# TG 60:7

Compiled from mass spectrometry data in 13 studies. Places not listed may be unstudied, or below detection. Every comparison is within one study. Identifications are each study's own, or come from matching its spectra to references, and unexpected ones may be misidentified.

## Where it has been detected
• blood plasma (Homo sapiens) [3 studies]
• seed (Chenopodium album) [1 study]
• seed (Chenopodium formosanum) [1 study]
• seed (Chenopodium quinoa) [1 study]
• blood plasma (Gadus morhua) [1 study]
• breast milk (Homo sapiens) [1 study]
• SH-SY5Y cells (Homo sapiens) [1 study]
• esophageal squamous cell carcinoma cells (Homo sapiens) [1 study]
• monocyte-derived macrophages (Homo sapiens with Mycobacterium tuberculosis) [1 study]
• ovary (Mytilus edulis) [1 study]
• testis (Mytilus edulis) [1 study]
• leaf (Solanum lycopersicum) [1 study]
• fruit pericarp (Solanum lycopersicum) [1 study]
• ocean water column (microbial community) [1 study]

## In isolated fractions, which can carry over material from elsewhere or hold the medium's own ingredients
• liver, microsomes (Gadus morhua) [1 study]

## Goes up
• megakaryocytes from bone marrow of C57BL/6J mice; day 7 thrombopoietin culture vs freshly isolated day 0: 20-fold (n=3)

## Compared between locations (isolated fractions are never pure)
• Mytilus edulis; ovary vs testis: 1.9-fold higher (n=43)